**Asn-Ala**

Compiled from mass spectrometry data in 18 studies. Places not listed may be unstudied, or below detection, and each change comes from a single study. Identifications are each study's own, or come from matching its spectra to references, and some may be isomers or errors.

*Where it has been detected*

feces (Homo sapiens)  3 studies
feces (Andrias davidianus)  1 study
fruiting body (Auricularia heimuer)  1 study
whole larva (Bombyx mori)  1 study
cultured cells (Chlorella)  1 study
cecal contents (Gallus gallus)  1 study
liver (Gallus gallus)  1 study
feces (Mus musculus)  1 study
feces (Mus musculus with Rhizopus microsporus)  1 study
gut contents (Mus musculus)  1 study
intestinal contents (Mus musculus)  1 study
intestinal contents (Mus musculus with Escherichia coli)  1 study
cultured cells (Proteus mirabilis)  1 study
feces (Rattus norvegicus)  1 study
intestinal contents (Siniperca chuatsi)  1 study

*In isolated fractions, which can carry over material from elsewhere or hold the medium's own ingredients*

cultured cells, culture medium (Enterococcus faecium)  1 study
cultured cells, culture medium (Gordonia sp. HAEJ-1)  1 study
cultured cells, culture medium (Lacticaseibacillus rhamnosus)  1 study
cultured cells, culture medium (Leucobacter sp. HA-1 with Gordonia sp. HAEJ-1)  1 study